**Oxoadipic acid**

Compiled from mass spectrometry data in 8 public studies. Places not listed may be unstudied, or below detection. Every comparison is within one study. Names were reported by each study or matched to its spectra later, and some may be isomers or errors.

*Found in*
- feces (Mus musculus) | 2 studies
- mycelium (Aspergillus fumigatus) | 1 study
- uterus (Capra hircus) | 1 study
- duodenal contents (Mus musculus) | 1 study
- jejunal contents (Mus musculus) | 1 study
- ileal contents (Mus musculus) | 1 study
- colon contents (Mus musculus) | 1 study
- cecal contents (Mus musculus) | 1 study
- blood serum (Mus musculus) | 1 study
- blood plasma (Ovis aries) | 1 study